PI 16:0_18:0

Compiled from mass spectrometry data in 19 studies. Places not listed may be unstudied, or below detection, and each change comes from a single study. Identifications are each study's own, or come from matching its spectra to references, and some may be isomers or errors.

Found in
blood serum (Mus musculus) — 2 studies
cultured cells (Candida albicans) — 1 study
CHO-K1 cells (Cricetulus griseus) — 1 study
HEK293T cells (Homo sapiens) — 1 study
NCI-H460 cells (Homo sapiens) — 1 study
HEC-1-B cells (Homo sapiens) — 1 study
saliva (Homo sapiens) — 1 study
urine (Homo sapiens) — 1 study
breast cancer cell lines (Homo sapiens) — 1 study
skin (Mus musculus) — 1 study
tear fluid (Mus musculus) — 1 study
kidney (Mus musculus) — 1 study
testis (Mus musculus) — 1 study
colon contents (Mus musculus) — 1 study
colon contents (Mus musculus with Trichinella spiralis) — 1 study
hippocampus (Mus musculus) — 1 study
alveolar macrophages (Mus musculus) — 1 study
cultured cells (Mycolicibacterium smegmatis) — 1 study
liver (Sus scrofa) — 1 study
blubber (Tursiops truncatus) — 1 study